Annotated metabolites in dried leaves of Chresta martii

Leaves of Chresta martii (Asteraceae, Vernonieae) were dried at mild heat and ground. They were extracted with ethanol–water, and the extract was partitioned against hexane to remove nonpolar material before LC-MS profiling. The extract was one of many tested against Leishmania major dihydroorotate dehydrogenase, a drug target in the parasite's de novo pyrimidine pathway.

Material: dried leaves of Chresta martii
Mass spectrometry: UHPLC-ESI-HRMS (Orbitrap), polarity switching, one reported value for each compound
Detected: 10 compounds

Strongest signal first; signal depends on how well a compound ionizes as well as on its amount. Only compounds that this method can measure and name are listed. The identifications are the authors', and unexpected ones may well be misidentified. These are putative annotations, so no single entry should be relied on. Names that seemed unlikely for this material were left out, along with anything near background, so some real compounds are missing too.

| rank | molecule |
| --- | --- |
| 1 | Luteolin |
| 2 | Hispidulin |
| 3 | Isorhamnetin |
| 4 | Quinic acid |
| 5 | Genkwanin |
| 6 | Hesperetin |
| 7 | Apigenin |
| 8 | Astragalin |
| 9 | Quercetin |
| 10 | Apigenin 7-glucoside |

Luteolin and its 6-methoxy-3'-deoxy relative hispidulin give the strongest signals, followed by isorhamnetin. Quinic acid, which is esterified with caffeic acid in the chlorogenic acids, was also annotated.